Title: Metabolites in embryonic day 15 skin of Yulin black duck (positive-mode LC-MS)

Skin was collected from female Yulin black duck embryos on day 15 of an incubation lasting about four weeks. Metabolites were extracted in aqueous methanol and measured by untargeted reversed-phase LC-MS in positive ion mode. This mode favours choline-containing lipids, amines and acylcarnitines.

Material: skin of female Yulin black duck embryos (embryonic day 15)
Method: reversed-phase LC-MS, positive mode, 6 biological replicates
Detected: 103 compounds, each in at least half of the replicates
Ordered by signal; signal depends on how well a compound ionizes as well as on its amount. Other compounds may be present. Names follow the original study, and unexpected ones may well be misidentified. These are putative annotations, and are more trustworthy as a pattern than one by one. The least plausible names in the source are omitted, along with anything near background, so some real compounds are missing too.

LPC 16:0
PC 16:1_18:0
Hypoxanthine
LPC 18:1
Glutamic acid
LPE 18:0
Pantothenic acid
PC 18:1_18:1
PC 14:0_18:1
Tryptophan
LPE 16:0
PC 18:0_20:4
PC 16:0_22:4
PC 16:1_18:1
Guanosine
LPE 20:4
LPE 18:1
MG 18:1
LPC 16:1
PC 18:2_20:4
Aspartic acid
Cytidine
Cer 18:1;O2/16:0
SDMA
PC 16:0_22:6
PC 18:0_18:2
Adenosine
LPE 22:6
PC O-36:4
LPC 22:6
PC 18:0_22:5
LPC O-16:0
LPC 22:5
PC 14:0_18:0
Dimethylarginine
PE P-16:0/20:4
LPC 18:2
PC P-18:0/20:4
LPC 22:4
Putrescine
LPE 22:4
CAR 4:0
Spermidine
PC O-16:0/20:4
PC 14:0_16:0
SM 18:1;O2/24:0
SM 18:1;O2/14:0
CAR 2:0
Thiamine
PC 16:1_20:4
Histidine
PC 16:0_18:3
LPC 14:0
PC 16:0_20:5
Palmitoylethanolamide
Glutathione disulfide
Cholesterol
CAR 3:0
Biliverdin
PC 18:2_22:6
TG 16:0_18:1_18:2
CAR 16:0
TG 18:0_18:2_18:2
UDP
TG 18:1_18:2_18:2
N2,N2-Dimethylguanosine
TG 16:0_18:1_18:1
LPC 20:3
CAR 20:4
CAR 18:0
UDP-N-acetylglucosamine
Tyrosine
Stearoyl ethanolamide
TG 16:0_18:0_18:2
PC 14:0_18:2
PC O-16:0/18:1
Glu-Phe
1-Methylhistidine
LPE 16:1
TG 16:0_16:0_18:1
TG 18:1_18:1_18:2
Lathosterol
N1-Acetylspermidine
N-Acetylneuraminic acid
3-Methylhistidine
5'-Methylthioadenosine
CAR 8:0
CAR 18:1
Ile-Pro
Pro-Ile
LPC O-18:1  detected in 5 of 6
Glucose 6-phosphate
CAR 4:0;OH
CAR 16:1
GalCer 18:1;O2/16:0
3-Hydroxyisovalerylcarnitine
CAR 14:1
Kynurenine
CAR 14:0
CAR 18:2
GMP
gamma-Glu-Leu
Deoxyadenosine

Lysophosphatidylcholines and phosphatidylcholines dominate the top of the list, joined by hypoxanthine and glutamic acid. A series of acylcarnitines from short to long chain is detected, as is biliverdin, a product of heme breakdown.